Metabolites in neonatal piglet jejunum detected by negative-mode LC-MS

Segments of mid-jejunum were taken from 15-day-old piglets three days after they were given porcine deltacoronavirus (PDCoV) or saline by mouth. PDCoV is an enteric coronavirus that infects small-intestinal epithelium and causes diarrhoea in young pigs. The tissue was rinsed in cold buffer, extracted with aqueous methanol and profiled by untargeted reverse-phase LC-MS in negative ion mode. Infected and control animals are combined here.

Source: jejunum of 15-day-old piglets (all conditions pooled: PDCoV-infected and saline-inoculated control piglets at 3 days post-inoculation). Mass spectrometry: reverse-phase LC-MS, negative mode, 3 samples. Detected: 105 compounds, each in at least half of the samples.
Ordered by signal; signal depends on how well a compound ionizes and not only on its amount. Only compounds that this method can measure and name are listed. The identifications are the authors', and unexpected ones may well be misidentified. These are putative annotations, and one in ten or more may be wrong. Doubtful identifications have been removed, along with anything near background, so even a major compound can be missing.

1. FA 18:2
2. Palmitic acid
3. FA 20:4
4. Docosahexaenoic acid
5. FA 20:3
6. FA 20:2
7. Glutamic acid
8. Tryptophan
9. Malic acid
10. 13-HODE
11. EPA
12. Taurodeoxycholic acid
13. Taurine
14. Myristic acid
15. Pantothenic acid
16. Xanthine
17. 9-HODE
18. Glycodeoxycholic acid
19. Tyrosine
20. Alanine
21. Aspartic acid
22. Glutathione
23. Fructose 6-phosphate
24. Methionine
25. Phosphate
26. LPE 16:0
27. Citric acid
28. 13-OxoODE
29. Proline
30. Serine
31. Threonine
32. ADP
33. Asparagine
34. LPE 18:0
35. Lysine
36. Glucose 6-phosphate
37. 2-Hydroxybutyric acid
38. 3-Phosphoglyceric acid
39. Pyrophosphate
40. 2-Aminobutyric acid
41. Leucine
42. Pyroglutamic acid
43. LPI 18:1
44. Isocitric acid
45. LPE 20:3
46. Phenyllactic acid
47. AMP
48. 2-Hydroxyisobutyric acid
49. Azelaic acid
50. N-Acetylglucosamine 1-phosphate
51. Cholesterol sulfate
52. Pyruvic acid
53. Arginine
54. FA 16:1
55. Uridine
56. Phe-Gly
57. Indoxyl sulfate
58. UDP-N-acetylgalactosamine
59. S-Adenosylhomocysteine
60. Glutaric acid
61. Orotic acid
62. Hippuric acid
63. Ornithine
64. Thr-His
65. 2-Hydroxyglutaric acid
66. Fructose
67. UDP-N-acetylglucosamine
68. Taurocholic acid
69. Indolelactic acid
70. Isovalerylglycine
71. Hyocholic acid
72. Leu-Gly
73. 3-Hydroxy-3-methylglutaric acid
74. UDP-glucose
75. Cysteine
76. Daidzein
77. Succinic acid
78. Genistein
79. Glyceraldehyde 3-phosphate
80. Carnosine
81. 2'-Deoxyinosine
82. 3-Hydroxyisovaleric acid
83. Ribulose 5-phosphate
84. Leu-Ala
85. Adenosine
86. UMP
87. Leu-Val
88. N-Acetylglucosamine 6-phosphate
89. N-Acetylneuraminic acid
90. UDP-galactose
91. GMP
92. Glyceric acid
93. 12-HHTrE
94. Thymidine
95. Cytidine
96. Phenylalanine
97. Butyric acid
98. Glu-Leu
99. ATP
100. LPC 16:0
101. 4-Hydroxybenzoic acid
102. 2-Methylbutyric acid
103. Trp-Glu
104. Phe-Phe
105. GDP

Free fatty acids, led by linoleic, palmitic and arachidonic acids, have the strongest signals, followed by glutamate, tryptophan and malate. Taurine- and glycine-conjugated bile acids such as taurodeoxycholic and glycodeoxycholic acid are detected, which likely reflects bile in the gut wall and any lumen contents that remained after rinsing. The list mixes tissue from infected and uninfected piglets, so it does not describe healthy jejunum alone.